Isocaproylglycine

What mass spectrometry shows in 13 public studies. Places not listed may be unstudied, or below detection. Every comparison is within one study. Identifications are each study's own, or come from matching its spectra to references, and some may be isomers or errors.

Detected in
blood serum (Mus musculus)  5 studies
liver (Mus musculus)  3 studies
urine (Homo sapiens)  2 studies
gastrocnemius muscle (Mus musculus)  1 study
blood plasma (Mus musculus)  1 study
placenta (Mus musculus)  1 study
fetal serum (Mus musculus)  1 study
quadriceps muscle (Mus musculus)  1 study
blood serum (Sus scrofa)  1 study

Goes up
calorie restriction (fasted overnight) vs ad libitum feeding (not fasted) [blood serum of 87-week-old female C57BL/6J mice]: 3.4-fold (n=8)
calorie restriction in two meals (fasted overnight) vs ad libitum feeding (not fasted) [blood serum of 87-week-old female C57BL/6J mice]: 2.9-fold (n=8)
8 h time-restricted feeding (fasted overnight) vs ad libitum feeding (not fasted) [blood serum of 87-week-old female C57BL/6J mice]: 2.2-fold (n=7)
postnatal day 56 vs postnatal day 21, vehicle-treated [liver of C57BL/6 mice]: 1.9-fold (n=6)

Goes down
high-fat diet vs control diet, both wild type [blood serum of 24-week-old FVB mice]: 1.7-fold (n=6)